3-Hydroxy-7,12-dioxocholanoic acid

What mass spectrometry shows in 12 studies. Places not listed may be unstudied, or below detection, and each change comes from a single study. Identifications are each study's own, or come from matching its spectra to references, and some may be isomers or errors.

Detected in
  feces (Mus musculus) — 5 studies
  feces (Homo sapiens) — 3 studies
  cecal contents (Mus musculus) — 1 study
  colon contents (Mus musculus) — 1 study
  colon (Mus musculus) — 1 study
  feces (Ovis aries) — 1 study

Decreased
  colon tissue of male C57BL/6 mice | DSS-induced colitis vs healthy control | 4.6x (n=6)